Triacylglycerol and phospholipid changes from larva to pupa in Lysiphlebia japonica, positive-ion mode

Lysiphlebia japonica is a parasitoid wasp that develops inside the cotton-melon aphid. Whole larvae dissected three days after oviposition were compared with pupae dissected from mummified aphids about five days later. Triacylglycerols are the main fat store that insects draw on during the non-feeding pupal stage, and parasitoid wasps are thought to depend largely on host-derived fatty acids to build them.

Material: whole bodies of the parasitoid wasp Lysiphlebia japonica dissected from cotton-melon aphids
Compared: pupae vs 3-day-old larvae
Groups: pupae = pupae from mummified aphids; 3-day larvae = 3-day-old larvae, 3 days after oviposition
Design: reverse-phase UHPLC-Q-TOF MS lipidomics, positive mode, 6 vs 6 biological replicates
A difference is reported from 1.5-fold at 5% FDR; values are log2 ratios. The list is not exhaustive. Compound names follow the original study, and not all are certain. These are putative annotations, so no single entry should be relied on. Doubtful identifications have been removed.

Of 26 compounds compared, 21 were higher and none lower in “pupae” than in “3-day larvae”.

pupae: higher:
TG 16:0_16:0_16:0 — +3.9, 6/6 agree
TG 16:0_16:0_18:1 — +3.1, 6/6 agree
TG 16:0_16:0_16:1 — +3.0, 6/6 agree
TG 16:0_18:1_18:2 — +2.6, 6/6 agree
LPC 16:0 — +2.6, 6/6 agree
TG 16:0_16:0_18:2 — +2.4, 6/6 agree
PC 18:2_18:2 — +2.3, 6/6 agree
TG 16:0_18:1_18:1 — +2.1, 6/6 agree
PC 16:0_18:2 — +2.1, 6/6 agree
TG 16:0_18:2_18:2 — +2.1, 6/6 agree
LPC 18:0 — +2.1, 6/6 agree
LPE 18:2 — +1.9, 6/6 agree
TG 16:1_16:1_18:1 — +1.5, 6/6 agree
LPE 18:0 — +1.3, 6/6 agree
TG 18:0_18:1_18:1 — +1.3, 6/6 agree
PC 18:1_18:2 — +1.1, 6/6 agree
TG 18:1_18:1_18:2 — +1.0, 6/6 agree
PC 18:0_18:2 — +1.0, 6/6 agree
LPE 16:0 — +0.9, 6/6 agree
TG 18:1_18:2_18:2 — +0.9, 6/6 agree
LPE 18:1 — +0.9, 6/6 agree

The largest rises are in palmitate-rich triacylglycerols: tripalmitin goes up 14.5-fold, TG 16:0_16:0_18:1 8.8-fold and TG 16:0_16:0_16:1 7.9-fold. By contrast, linoleate-rich TG 18:1_18:2_18:2 rises only 1.9-fold. Lysophosphatidylcholines LPC 16:0 and LPC 18:0 also increase in pupae. Each value is a lipid's share of the total signal in its sample, not an absolute amount.